# Geranic acid

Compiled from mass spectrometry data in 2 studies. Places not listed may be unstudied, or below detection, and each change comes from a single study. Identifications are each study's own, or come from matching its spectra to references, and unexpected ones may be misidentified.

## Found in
wine (Vitis vinifera with Saccharomyces cerevisiae)  1 study
berry (Vitis vinifera)  1 study

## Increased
EL36 vs EL35 berries, cultivar Italia [berry juice of Vitis vinifera table grapes (free and glycoside-bound terpenes combined)]: 1.7× (n=3)
EL38 (ripe) vs EL35 berries, cultivar Italia [berry juice of Vitis vinifera table grapes (free and glycoside-bound terpenes combined)]: 1.8× (n=3)
EL36 vs EL35 berries, cultivar Xiangfei [berry juice of Vitis vinifera table grapes (free and glycoside-bound terpenes combined)]: 3× (n=3)
cultivar Zaomeiguixiang vs Italia, ripe berries (EL38) [berry juice of Vitis vinifera table grapes (free and glycoside-bound terpenes combined)]: 14× (n=3)

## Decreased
EL36 vs EL35 berries, cultivar Zaomeiguixiang [berry juice of Vitis vinifera table grapes (free and glycoside-bound terpenes combined)]: 4.5× (n=3)